Untargeted positive-mode LC-MS survey of metabolites in mouse feces

Feces from laboratory mice were bead-milled in methanol and analysed by reverse-phase liquid chromatography with high-resolution mass spectrometry in positive ion mode. The study includes several experimental groups whose nature is not described, so this page pools all fecal samples. Fecal metabolites come from diet, host secretions and the gut microbial community. Annotations are putative, based on accurate mass and, where available, fragment spectra.

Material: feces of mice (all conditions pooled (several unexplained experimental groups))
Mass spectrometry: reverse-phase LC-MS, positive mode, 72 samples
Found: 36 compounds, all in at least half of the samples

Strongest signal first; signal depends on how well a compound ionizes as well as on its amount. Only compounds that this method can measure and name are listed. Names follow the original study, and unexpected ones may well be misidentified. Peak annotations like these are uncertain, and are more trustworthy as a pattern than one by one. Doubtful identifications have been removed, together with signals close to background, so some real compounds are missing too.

rank	compound
1	Xanthine
2	Phytosphingosine
3	13-HODE
4	Cytosine
5	N-Acetyllysine
6	Nicotinamide
7	N-Acetylgalactosamine
8	9,10-DiHOME
9	CAR 16:0
10	Ursodeoxycholic acid
11	Gly-Leu
12	N1-Acetylspermidine
13	Pyridoxine
14	Thiamine
15	Glycerophosphocholine
16	Deoxycytidine
17	Deoxyadenosine
18	PC 18:0_20:4
19	Linoleic acid
20	Anthranilic acid
21	Histamine
22	Arachidonic acid
23	3-Hydroxy-3-methylglutaric acid
24	Enterolactone
25	Sucrose
26	1-Methylhistidine
27	PE 16:0_18:2
28	N1,N12-Diacetylspermine
29	Stigmasterol
30	Equol
31	Stercobilin
32	beta-Sitosterol
33	Biotin
34	5'-Methylthioadenosine
35	Muramic acid
36	Stearoyl ethanolamide

Xanthine and phytosphingosine are the most intense annotated compounds. Plant sterols (stigmasterol, beta-sitosterol) and lignan- and isoflavone-derived enterolactone and equol point to plant-based chow processed by gut bacteria. Muramic acid from bacterial cell walls and stercobilin, a bile-pigment breakdown product, are also detected.